Metabolites in leaves of Oldenlandia corymbosa (positive-ion mode)

Oldenlandia corymbosa is a Rubiaceae herb related to the medicinal O. diffusa. Leaves were harvested at flowering from plants grown in one nursery, each sample pooling six plants. They were profiled by widely targeted UPLC-MS/MS in multiple reaction monitoring mode.

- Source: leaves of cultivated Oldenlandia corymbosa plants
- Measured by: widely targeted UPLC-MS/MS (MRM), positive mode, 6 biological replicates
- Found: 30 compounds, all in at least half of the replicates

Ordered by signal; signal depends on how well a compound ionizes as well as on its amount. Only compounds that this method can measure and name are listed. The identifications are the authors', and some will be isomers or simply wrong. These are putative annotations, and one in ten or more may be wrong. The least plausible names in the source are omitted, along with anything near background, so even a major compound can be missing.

rank	metabolite
1	Betaine
2	Rutin
3	Luteolin 7-glucoside (tentative)
4	Pipecolic acid
5	Neochlorogenic acid
6	Scopoletin (tentative)
7	Benzoic acid
8	Nicotianamine
9	Choline
10	4-Hydroxycinnamic acid
11	Geniposide
12	Spermine
13	Dehydroscandoside
14	2-Aminoadipic acid
15	4,5-Dicaffeoylquinic acid
16	Methylasperuloside
17	Cycloartenol
18	Apigenin 7-glucoside (tentative)
19	Acetoxypaederoside
20	Tyramine
21	N-Acetylputrescine
22	Agmatine
23	Putrescine
24	10-Dehydrogeniposide
25	Caffeylscandoside
26	6-Methoxygeniposidic acid
27	Carnitine
28	Catechin
29	Epicatechin
30	Asperuloside

Betaine, rutin and luteolin 7-glucoside lead the list. Several iridoid glycosides characteristic of the family appear: geniposide, dehydroscandoside, methylasperuloside, 10-dehydrogeniposide, 6-methoxygeniposidic acid and asperuloside. Response differs between compounds, so cross-compound ranks are only a rough guide.